Free fatty acids and phosphatidylglycerols over a 60-hour EhV99B1 infection of Emiliania huxleyi

Emiliania huxleyi cultures (strain BOF92) were inoculated with the lytic coccolithovirus EhV99B1 at about one virus particle per cell. They were sampled at inoculation and at 6, 12, 24, 48 and 60 hours afterwards, spanning early to late stages of infection up to cell lysis. Lipids were profiled by reverse-phase liquid chromatography–mass spectrometry in negative ion mode. EhV is known to rewire host lipid metabolism, and the cultures were grown on a 14 h light/10 h dark cycle.

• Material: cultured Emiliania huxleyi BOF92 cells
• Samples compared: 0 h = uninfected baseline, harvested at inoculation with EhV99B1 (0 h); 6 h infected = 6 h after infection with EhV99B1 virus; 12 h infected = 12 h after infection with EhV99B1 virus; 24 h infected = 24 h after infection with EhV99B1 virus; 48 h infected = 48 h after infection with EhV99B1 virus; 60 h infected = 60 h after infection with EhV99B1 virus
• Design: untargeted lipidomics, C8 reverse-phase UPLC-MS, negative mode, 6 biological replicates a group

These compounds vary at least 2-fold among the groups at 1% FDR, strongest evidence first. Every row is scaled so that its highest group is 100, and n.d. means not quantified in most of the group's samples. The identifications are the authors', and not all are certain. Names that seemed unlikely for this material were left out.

| Name | 0 h | 6 h infected | 12 h infected | 24 h infected | 48 h infected | 60 h infected |
| --- | --- | --- | --- | --- | --- | --- |
| PG 16:0_16:1 | 19 | 74 | 49 | 100 | 52 | 70 |
| PG 16:1_16:1 | 33 | 62 | 63 | 100 | 57 | 71 |
| FA 20:5 | 42 | 100 | 68 | 80 | 71 | 81 |
| FA 16:1 | 33 | 100 | 63 | 88 | 67 | 79 |
| PG 16:1_20:5 | 30 | 92 | 34 | 89 | 74 | 100 |
| FA 18:2 | 69 | 78 | 61 | 48 | 77 | 100 |

Five of the six varying lipids are lowest at inoculation. Free 20:5 and 16:1 fatty acids peak at 6 hours, the phosphatidylglycerols 16:0_16:1 and 16:1_16:1 peak at 24 hours, and PG 16:1_20:5 and free 18:2 are highest at 60 hours. The only uninfected reference here is the 0 h sample, so culture growth and the daily light–dark cycle may contribute to the differences alongside infection.